# Metabolites detected in mouse forebrain by positive-mode LC-MS, with and without Toxoplasma gondii infection

Female BALB/c mice were left uninfected or given cysts of the type II Pru strain of Toxoplasma gondii by gavage. Their forebrains were taken one to three weeks later and extracted with acetonitrile-water. Toxoplasma gondii is an intracellular parasite that settles as cysts in the brain. The extracts were analysed by reversed-phase liquid chromatography with mass spectrometry in positive ion mode, and compounds were named by accurate mass matching against databases.

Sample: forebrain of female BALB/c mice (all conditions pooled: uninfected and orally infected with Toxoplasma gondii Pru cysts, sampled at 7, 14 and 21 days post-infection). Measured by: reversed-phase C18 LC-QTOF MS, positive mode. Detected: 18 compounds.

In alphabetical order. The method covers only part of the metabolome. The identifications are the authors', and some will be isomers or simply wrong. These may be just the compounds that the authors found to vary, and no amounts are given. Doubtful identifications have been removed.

Arginine; Aspartic acid; CAR 2:0; CAR 3:0; Cytidine; GABA; Glutathione; Glycerophosphocholine; Guanosine; Inosine; LPC 18:0; LPC 18:2; LPE 18:0; LPE 18:1; LPE P-16:0; Phosphocholine; Phosphoethanolamine; Taurine.

Several of the detected compounds belong to phospholipid head-group metabolism, among them phosphocholine, glycerophosphocholine, phosphoethanolamine and lysophospholipids, as expected for membrane-rich brain tissue. Taurine, GABA, glutathione and short-chain acylcarnitines also appear. The list combines infected and uninfected animals, and the names are putative assignments based on mass.